Polar metabolites in wild-type human HAP1 cells (mock-transfected clone), HILIC LC-MS

HAP1 is a near-haploid human cell line derived from the chronic myeloid leukaemia line KBM-7, widely used for gene knockouts. These wild-type cells went through a transposon transfection procedure, and a clone that did not take up the construct was kept as a mock control for NAT16 overexpression. NAT16 is an acetyltransferase that moves the acetyl group of acetyl-CoA onto the alpha-amino group of histidine, forming N-acetylhistidine; the study established this, overturning an earlier report that the human enzyme was inactive towards histidine. Cell pellets were extracted with methanol and chloroform, so highly hydrophilic compounds may be under-represented.

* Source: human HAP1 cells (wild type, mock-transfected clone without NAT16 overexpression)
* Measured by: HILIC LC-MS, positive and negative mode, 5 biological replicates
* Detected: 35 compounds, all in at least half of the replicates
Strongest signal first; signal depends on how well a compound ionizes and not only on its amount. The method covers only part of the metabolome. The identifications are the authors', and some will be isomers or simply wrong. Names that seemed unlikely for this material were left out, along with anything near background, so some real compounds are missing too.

Palmitic acid; Glutamine; Alanine; Phosphocreatine; Threonine; CAR 2:0; Carnitine; Lysine; Oleic acid; Pantothenic acid; Asparagine; Phenylalanine; Taurine; Glycerophosphocholine; UDP-N-acetylglucosamine; CTP; ATP; Fructose 6-phosphate.
cis-Aconitic acid; NAD+; ADP; Tryptophan; UDP-galactose; Hexose; UTP; Hypotaurine; Docosahexaenoic acid; UDP-glucuronic acid; PE 18:1_18:2; 2-Aminoadipic acid; Ala-Gln; PI 18:0_20:4; Adenine; LPE 18:0; LPE 18:1.

Free amino acids such as glutamine, alanine and threonine rank high, along with phosphocreatine and carnitine. Energy and nucleotide-sugar metabolism is represented by ATP, ADP, CTP, UTP, NAD+ and several UDP-sugars.